**TG 12:0_16:0_18:1**

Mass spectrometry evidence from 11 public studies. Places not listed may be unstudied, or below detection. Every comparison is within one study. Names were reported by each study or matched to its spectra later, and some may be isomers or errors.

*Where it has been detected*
wing (Bombyx mori); 1 study
blood plasma (Homo sapiens); 1 study
blood serum (Homo sapiens); 1 study
breast milk (Homo sapiens); 1 study
gingiva (Homo sapiens); 1 study
skin wound (Mus musculus); 1 study
skin (Mus musculus); 1 study
milk (Mus musculus); 1 study
heart (Mus musculus); 1 study
liver (Mus musculus); 1 study
backfat (Sus scrofa); 1 study